== PC 16:0_20:2 ==

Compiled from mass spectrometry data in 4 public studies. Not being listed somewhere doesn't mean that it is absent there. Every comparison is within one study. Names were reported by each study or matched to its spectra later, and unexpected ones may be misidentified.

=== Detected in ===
skin wound (Mus musculus) — 1 study
tear fluid (Mus musculus) — 1 study
backfat (Sus scrofa) — 1 study

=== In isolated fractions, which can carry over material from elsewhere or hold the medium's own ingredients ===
retina, photoreceptor outer segments (Danio rerio) — 1 study